**DGDG 34:1**

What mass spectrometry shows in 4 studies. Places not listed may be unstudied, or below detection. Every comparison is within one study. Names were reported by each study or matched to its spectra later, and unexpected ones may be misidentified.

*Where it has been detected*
• seedling (Arabidopsis thaliana): 1 study
• seed (Chenopodium album): 1 study
• seed (Chenopodium formosanum): 1 study
• seed (Chenopodium quinoa): 1 study
• leaf (Solanum lycopersicum): 1 study
• fruit pericarp (Solanum lycopersicum): 1 study
• ocean water column (microbial community): 1 study